## PE P-20:0_20:4

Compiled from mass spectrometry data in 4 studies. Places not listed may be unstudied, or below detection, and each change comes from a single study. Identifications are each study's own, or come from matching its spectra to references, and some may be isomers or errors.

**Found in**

blood plasma (Homo sapiens); 1 study
SH-SY5Y cells (Homo sapiens); 1 study
saliva (Homo sapiens); 1 study
heart (Mus musculus); 1 study